Acetaldehyde

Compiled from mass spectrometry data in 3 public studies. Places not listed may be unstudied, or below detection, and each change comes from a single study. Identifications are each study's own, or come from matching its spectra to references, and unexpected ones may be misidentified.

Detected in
anogenital region body odor (Suricata suricatta)  1 study
fruiting body (Tuber magnatum)  1 study
cheese (microbial community with Bos taurus)  1 study